Disaccharide

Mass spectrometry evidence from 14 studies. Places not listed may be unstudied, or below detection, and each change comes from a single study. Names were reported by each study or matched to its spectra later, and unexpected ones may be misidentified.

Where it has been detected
bark (Acacia mearnsii) [1 study]
embryo (Anopheles gambiae) [1 study]
grain (Avena sativa) [1 study]
rumen fluid (Bos taurus) [1 study]
monocytes (Homo sapiens) [1 study]
U2OS cells (Homo sapiens) [1 study]
colon (Macaca fascicularis) [1 study]
liver (Mus musculus) [1 study]
leaf (Pisum sativum) [1 study]
cultured cells (Saccharomyces cerevisiae) [1 study]
grain (Triticum aestivum) [1 study]
berry (Vitis vinifera) [1 study]
rhizosphere soil (microbial community with Salix matsudana) [1 study]

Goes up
embryos laid by blood-fed Anopheles gambiae females | 22-24 h vs 4-6 h after laying, dsGFP control embryos | 140× (n=3)
embryos laid by blood-fed Anopheles gambiae females | 36-38 h vs 4-6 h after laying, dsGFP control embryos | 160× (n=3)
periphyton biofilm grown on glass slides from river water in microcosms | 10 µg/L diuron (1 h) vs no acute diuron, communities grown with 4 µg/L diuron | 3.5× (n=6)

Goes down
cells of the diatom Skeletonema costatum RCC75 from batch cultures | salinity 60 PSU vs 35 PSU (27 h osmotic stress vs control) | 2.2× (n=4)
embryos laid by blood-fed Anopheles gambiae females | maternal AgTL2 knockdown vs dsGFP control, embryos at 36-38 h after laying | 3.7× (n=3)